Title: Polar metabolites in human carotid plaques from asymptomatic stenosis (reversed-phase LC-MS, negative mode)

Carotid atherosclerotic plaques were removed by endarterectomy from patients with carotid stenosis and no stroke or transient ischaemic attack in the previous six months. The most high-risk-looking region of each plaque was solubilized in a urea-based buffer, equalized by protein content, extracted with methanol and profiled by untargeted reversed-phase LC-MS in negative ion mode. Values are semi-quantitative peak heights.

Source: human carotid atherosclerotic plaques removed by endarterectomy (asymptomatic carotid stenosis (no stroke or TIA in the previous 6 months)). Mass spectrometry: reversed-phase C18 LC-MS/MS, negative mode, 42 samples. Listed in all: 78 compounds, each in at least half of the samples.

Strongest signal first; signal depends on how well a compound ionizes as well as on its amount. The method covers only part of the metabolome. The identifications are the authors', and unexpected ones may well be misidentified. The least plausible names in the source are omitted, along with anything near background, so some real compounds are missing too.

Lactic acid; Citric acid; Uric acid; Glutamic acid; Threonic acid; Pyroglutamic acid; Taurine; Phosphate; Azelaic acid; Hypoxanthine; Pyruvic acid; LPC 18:2; N-Acetylaspartic acid; Aspartic acid; Glutathione: detected in 40 of 42; 3-Hydroxyisobutyric acid; Glycerol 3-phosphate; Glyceric acid; Glutamine; Xanthine; Ascorbic acid: detected in 41 of 42; Uridine; Inosine; 2-Oxoglutaric acid; Glucose; LPE 18:0; Sorbitol.
Succinic acid; Guanine; Suberic acid; CMP; AMP; LPI 18:0: detected in 38 of 42; LPE 18:1; Sebacic acid; Hippuric acid; Phosphoethanolamine; LPE 16:0; Histidine; Phenylacetylglutamine; Phenyllactic acid; Dodecanedioic acid; Asparagine; Threonine; Citrulline; LPI 18:1; Acetylglycine; N-Acetylneuraminic acid; Fumaric acid; 2-Phosphoglyceric acid; Ribose; Adipic acid; N-Acetylasparagine; Alanine.
Glucose 6-phosphate; GMP: detected in 40 of 42; Arginine; Ribose 5-phosphate; Serine; Hexadecanedioic acid; Cys-Gly: detected in 40 of 42; Androsterone sulfate; Pantothenic acid; 4-Pyridoxic acid; Indoxyl sulfate; Guanosine: detected in 41 of 42; Tyrosine; Indolelactic acid; Dihydroxyacetone phosphate; Allantoin; N-Acetylmethionine; Methionine; Tryptophan; Cortisol: detected in 40 of 42; Phenylalanine: detected in 41 of 42; Leucine; Glycocholic acid; N-Acetylvaline.

Glycolytic and citric acid cycle products lead the list, with lactic, citric and pyruvic acids near the top, alongside uric acid, glutamate and purine breakdown products such as hypoxanthine and xanthine. Dicarboxylic acids (azelaic, suberic, sebacic) and lysophospholipids also appear. Plaque contains blood and intraplaque haemorrhage, so some compounds, such as hippuric acid and glycocholic acid, likely come from circulation.